# Gln-Leu

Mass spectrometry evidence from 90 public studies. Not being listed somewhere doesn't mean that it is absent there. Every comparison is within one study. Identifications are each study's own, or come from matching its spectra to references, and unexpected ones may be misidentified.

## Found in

• feces (Mus musculus)  15 studies
• feces (Homo sapiens)  10 studies
• colon contents (Mus musculus)  6 studies
• cecal contents (Mus musculus)  5 studies
• liver (Mus musculus)  3 studies
• feces (Rattus norvegicus)  3 studies
• rumen fluid (Bos taurus)  2 studies
• rumen fluid (Capra hircus)  2 studies
• colon (Mus musculus)  2 studies
• intestinal contents (Acrossocheilus fasciatus)  1 study
• fruiting body (Auricularia heimuer)  1 study
• cultured cells (Auxenochlorella pyrenoidosa)  1 study
• taproot (Beta vulgaris)  1 study
• whole larva (Bombyx mori)  1 study
• jejunum (Bos grunniens)  1 study
• jejunum (Bos grunniens with Escherichia coli)  1 study
• jejunum (Bos grunniens with Escherichia coli with Pediococcus pentosaceus)  1 study
• rectal contents (Bos taurus)  1 study
• blood serum (Bos taurus)  1 study
• feces (Bos taurus)  1 study
• inflorescence (Cannabis sativa)  1 study
• seed (Chenopodium album)  1 study
• seed (Chenopodium formosanum)  1 study
• seed (Chenopodium quinoa)  1 study
• intestine (Ctenopharyngodon idella)  1 study
• hindgut (Cyprinus carpio)  1 study
• hindgut (Cyprinus carpio with Aeromonas hydrophila)  1 study
• feces (Felis catus)  1 study
• cecal contents (Gallus gallus)  1 study
• jejunal contents (Gallus gallus)  1 study
• leaf (Glycine max)  1 study
• root (Glycine max)  1 study
• seed (Glycine max)  1 study
• stem (Glycine max)  1 study
• HEK293 cells (Homo sapiens)  1 study
• T47D cells (Homo sapiens)  1 study
• HCT116 cells (Homo sapiens)  1 study
• blood serum (Homo sapiens)  1 study
• colon (Homo sapiens)  1 study
• saliva (Homo sapiens)  1 study
• bronchial epithelial lining fluid (Homo sapiens)  1 study
• sputum (Homo sapiens)  1 study
• leukocytes (Homo sapiens)  1 study
• seed (Medicago truncatula)  1 study
• intestinal contents (Micropterus salmoides)  1 study
• feces (Mus musculus with Limosilactobacillus fermentum)  1 study
• feces (Mus musculus with Saccharomyces boulardii)  1 study
• gastrocnemius muscle (Mus musculus)  1 study
• colonic contents (Mus musculus)  1 study
• stomach (Mus musculus)  1 study
• mycelium (Penicillium italicum)  1 study
• colon (Rattus norvegicus)  1 study
• esophagus (Rattus norvegicus)  1 study
• cecal contents (Rattus norvegicus)  1 study
• feces (Rhinolophus ferrumequinum)  1 study
• cultured cells (Saccharomyces cerevisiae)  1 study
• shoot (Secale cereale)  1 study
• cultured cells (Streptomyces clavuligerus)  1 study
• mycelium (Verticillium dahliae)  1 study
• fermented vegetable (microbial community with Brassica napus with Allium chrysanthum)  1 study

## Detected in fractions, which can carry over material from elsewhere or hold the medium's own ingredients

• cell suspension culture, soluble fraction (Arabidopsis thaliana)  1 study
• flower, culture medium (Dendrobium officinale)  1 study
• culture medium (Enterobacter ludwigii)  1 study
• cultured cells, culture medium (Enterococcus faecium)  1 study
• Caco-2 cells, culture medium (Homo sapiens)  1 study
• cultured cells, culture medium (Rhizopus microsporus)  1 study
• cultured cells, culture medium (Saccharomyces cerevisiae)  1 study
• cultured cells, culture medium (Saccharomyces cerevisiae with Weissella confusa)  1 study
• cultured cells, culture medium (Weissella confusa)  1 study

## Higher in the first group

• cecal contents of male C57BL/6J mice; high-fat diet vs normal chow, both under normal light/dark cycle: 9.7x (n=6)
• human IOBA-NHC conjunctival epithelial cells; hyperosmotic 480 mOsm vs 280 mOsm control (24 h): 2.3x (n=5)
• roots of Glycine max plants at 85 days; high-protein low-oil substitution line vs Suinong14: 1.7x (n=6)

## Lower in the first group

• Huang Suan fermented vegetable made from young rapeseed pods and Allium chrysanthum; fermentation day 10 vs day 0: 1.9x (n=3)
• Huang Suan fermented vegetable made from young rapeseed pods and Allium chrysanthum; fermentation day 15 vs day 0: 1.6x (n=3)
• Huang Suan fermented vegetable made from young rapeseed pods and Allium chrysanthum; fermentation day 20 vs day 0: 1.9x (n=3)